# Positive-ion lipid changes in a patA deletion mutant of M. smegmatis mc2 155

The patA gene encodes a membrane acyltransferase that acylates phosphatidylinositol mannosides in mycobacteria. The study links its loss to weaker biofilm formation and stronger isoniazid resistance. A patA deletion mutant and wild-type M. smegmatis mc2 155 were grown to mid-log phase in 7H9 medium with kanamycin. Their lipid extracts were compared by C30 reverse-phase LC-MS/MS in positive ion mode.

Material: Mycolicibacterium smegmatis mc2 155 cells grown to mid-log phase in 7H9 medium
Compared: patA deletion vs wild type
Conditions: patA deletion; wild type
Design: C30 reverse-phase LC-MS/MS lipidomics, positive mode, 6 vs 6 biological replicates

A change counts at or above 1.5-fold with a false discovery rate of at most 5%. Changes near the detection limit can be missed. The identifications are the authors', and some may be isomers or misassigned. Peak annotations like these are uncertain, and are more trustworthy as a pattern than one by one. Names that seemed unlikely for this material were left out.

Of 40 compounds compared, 6 were higher and 5 lower in “patA deletion” than in “wild type”.

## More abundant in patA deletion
TG 52:1: 2.3x, 6/6 agree
TG 16:0_17:0_19:0: 1.9x, 6/6 agree
TG 16:0_16:0_19:0: 1.8x, 6/6 agree
Leucine: 1.7x, 6/6 agree
CL 16:0_16:1_16:1_16:1: 1.6x, 6/6 agree
TG 48:2: 1.5x, 6/6 agree

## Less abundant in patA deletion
Mycobactin 20:1 Fe: 3.2x, 6/6 agree
Tryptophan: 1.9x, 6/6 agree
Ergothioneine: 1.7x, 6/6 agree
4-Aminobenzoic acid: 1.6x, 6/6 agree
Dihydromenaquinone 9: 1.6x, 6/6 agree

Several triacylglycerols, including species with 19:0 chains, are higher in the mutant. The iron-bound siderophore mycobactin is about threefold lower. Ergothioneine, dihydromenaquinone-9, tryptophan and 4-aminobenzoate are also modestly reduced, and the comparison rests on a single deletion strain.